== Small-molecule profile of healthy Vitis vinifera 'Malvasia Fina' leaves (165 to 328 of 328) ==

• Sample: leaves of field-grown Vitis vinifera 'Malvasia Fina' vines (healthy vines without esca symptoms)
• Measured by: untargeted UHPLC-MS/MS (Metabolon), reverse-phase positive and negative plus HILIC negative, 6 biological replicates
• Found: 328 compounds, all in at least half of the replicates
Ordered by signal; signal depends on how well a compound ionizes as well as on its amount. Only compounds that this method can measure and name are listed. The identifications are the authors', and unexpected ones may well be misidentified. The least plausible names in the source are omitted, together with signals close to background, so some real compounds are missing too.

• 4-Hydroxybenzaldehyde
• Citramalic acid
• MG 18:3 | found in 5 of 6
• Ribitol
• Cytidine
• Glycerol
• DG 18:3_18:3 (tentative)
• Maleic acid
• CAR 2:0
• Guanine
• Esculetin
• 2-Oxoglutaric acid
• Cysteine
• beta-Alanine
• N-Acetylputrescine
• 4-Pyridoxic acid
• N5-Acetylornithine
• 2-Oxoarginine (tentative)
• Glucose 6-phosphate
• 2,4,6-Trihydroxybenzoic acid
• Pyridoxamine
• PE 18:0_18:2 (tentative)
• Oleanolic acid
• Xylose
• Pantothenic acid
• PE 16:0_18:1
• 3-Hydroxyisobutyric acid
• Cytosine
• AMP
• N-Acetylhistidine
• Putrescine
• LPC 16:0
• Imidazolelactic acid
• 2-Hydroxyadipic acid
• DGMG 18:3 (tentative)
• Dimethylethanolamine
• DG 18:2_18:3 (tentative)
• Spermidine
• SQMG 18:3 (tentative)
• PC 16:0_16:0
• Agmatine
• Glycerol 3-phosphate
• Imidazoleacetic acid
• N2,N2-Dimethylguanosine
• 3-Dehydrosphinganine
• Nicotinic acid
• Benzoic acid
• 2-Hydroxybutyric acid or 2-Hydroxyisobutyric acid
• Glycolic acid
• 3-Methyl-2-oxovaleric acid | found in 5 of 6
• 4-Amino-5-hydroxymethyl-2-methylpyrimidine
• Guanosine
• PC 18:0_18:1
• Azelaic acid
• PE 18:1_18:2 (tentative)
• DG 16:0_18:3 (tentative)
• Glutaric acid
• Ribose
• Hydroxyproline
• Uridine
• Stigmasterol
• Glycine
• Abscisic acid
• Ribulose or Xylulose
• Sphingadienine
• Deoxyguanosine
• N-Acetylaspartic acid
• UMP
• Pterostilbene | found in 5 of 6
• MGDG 16:3_18:3
• Hypoxanthine
• PA 16:0_18:3 (tentative)
• Cys-Gly
• 2-Hydroxy-3-methylbutyric acid
• Phosphoethanolamine
• UDP-glucose
• Methylmalonic acid
• N6-Methyllysine
• PA 18:3_18:3 (tentative)
• PC 16:1_18:3 (tentative)
• Galactitol
• Caproic acid
• PG 16:0_18:1
• Orotic acid
• 2-Pyrrolidinone
• Erythritol
• Sphinganine
• Phenyl glucoside
• Phe-Gly
• NAD+
• LPC 18:3 (tentative)
• PG 16:0_16:0
• Uric acid
• Ketoleucine | found in 4 of 6
• 3-Methylglutaconic acid
• Inosine
• N-Acetylalanine
• 3-Methylglutaric acid or 2-Methylglutaric acid
• Mannonic acid (tentative)
• 1-Methyladenine
• LPC 18:2
• Citrulline
• Fructoselysine
• Campesterol
• Suberic acid
• 1-Methyl-4-imidazoleacetic acid
• N1-Acetylspermidine or N8-Acetylspermidine
• Glycerophosphoserine (tentative)
• N-Acetylglutamine
• Leu-Ala
• Adipic acid
• Quinolinic acid
• Kynurenine
• Nicotianamine
• Cysteic acid
• Pro-Gly
• Carbamoylaspartic acid
• 4-Acetamidobutanoic acid
• Indole-3-carboxaldehyde
• Linolenoyl ethanolamide | found in 5 of 6
• Phe-Ala
• Cysteine-glutathione disulfide
• Sedoheptulose 7-phosphate
• Chrysoeriol
• 3-Amino-2-piperidone
• LPC 18:0
• 3-Methylcytidine
• LPA 16:0
• Adenylyladenosine (tentative)
• Riboflavin
• Pyridoxamine 5'-phosphate
• Xanthine
• 1-Methyladenosine
• Orotidine
• Deoxyadenosine
• Sebacic acid
• N-Formylanthranilic acid
• beta-Cryptoxanthin
• N2-Acetylornithine
• PA 18:2_18:3 (tentative) | found in 5 of 6
• N-Methylproline | found in 4 of 6
• N-Acetylasparagine | found in 5 of 6
• LPE 18:2 (tentative)
• Apigenin
• 2'-O-Methylcytidine
• Ala-Leu
• UDP-N-acetylglucosamine or UDP-N-acetylgalactosamine
• UDP-galactose
• 3-Hydroxybutyric acid | found in 4 of 6
• Allantoin
• 3-(3-Amino-3-carboxypropyl)uridine (tentative) | found in 5 of 6
• PA 16:0_18:2 (tentative) | found in 4 of 6
• Gly-Val
• LPC 18:1 | found in 4 of 6
• Val-Leu
• N-Acetylglucosamine 6-phosphate | found in 5 of 6
• gamma-Glu-Ile (tentative)
• Inositol 1-phosphate | found in 5 of 6
• gamma-Glu-Ala
• Dihydroorotic acid
• Galactose 1-phosphate | found in 4 of 6
• S-Methylcysteine | found in 4 of 6
• gamma-Glu-Thr | found in 4 of 6
• Thiamine | found in 3 of 6